Loquat (Eriobotrya japonica) honey compared with loquat floral nectar: positive-ion metabolites

Floral nectar collected directly from loquat flowers is compared here with mature loquat honey from hives near the same trees. Honey forms as bees enzymatically process and concentrate nectar. Honey also picks up pollen and bee secretions. Metabolites were measured by widely targeted UPLC-MS/MS in MRM mode in positive-ion mode.

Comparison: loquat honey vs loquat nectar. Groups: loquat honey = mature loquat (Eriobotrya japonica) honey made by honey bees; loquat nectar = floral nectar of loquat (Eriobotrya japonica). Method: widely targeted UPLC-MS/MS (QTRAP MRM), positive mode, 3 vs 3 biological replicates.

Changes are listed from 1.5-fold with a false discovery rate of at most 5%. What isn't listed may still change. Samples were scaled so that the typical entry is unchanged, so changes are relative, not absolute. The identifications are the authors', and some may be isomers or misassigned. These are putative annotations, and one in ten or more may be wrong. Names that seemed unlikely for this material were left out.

Of 46 compounds tested, 12 were higher and 13 lower in “loquat honey” than in “loquat nectar”.

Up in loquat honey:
LPC 18:3: 27-fold; Adenosine (tentative): 18-fold; AMP: 17-fold; LPC 16:0: 6.3-fold; Cytidine: 2.7-fold; Lysine: 2.4-fold; Glutamine: 2-fold; Cytosine: 1.9-fold; Phosphocholine: 1.8-fold; Tricoumaroyl spermidine: 1.6-fold.

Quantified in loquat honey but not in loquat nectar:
Inosine: 3/3 replicates; LPC 18:1: 3/3 replicates.

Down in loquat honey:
Nicotinic acid: 4.9-fold; Citrulline: 4.6-fold; Benzoic acid: 4.5-fold; Tryptophan: 3.9-fold; Ornithine: 3.1-fold; Aspartic acid: 2.8-fold; N1,N10-Dicoumaroylspermidine: 2.6-fold; Pantothenic acid: 2.3-fold; 2-Aminoadipic acid: 2.1-fold; Rutin: 2.1-fold; Nicotinamide: 2-fold.
Isoquercitrin (tentative): 1.9-fold; 5'-Methylthioadenosine: 1.9-fold.

Lysophosphatidylcholines, adenosine, AMP and inosine are higher in honey. These likely reflect pollen and bee-derived material, which is partly missing from the nectar because it was filtered to remove pollen before analysis. Nicotinic acid, citrulline, benzoic acid, tryptophan and ornithine are lower in honey, which may also include nectar from other plants. The three honey samples came from only two beekeepers, so they are not fully independent replicates.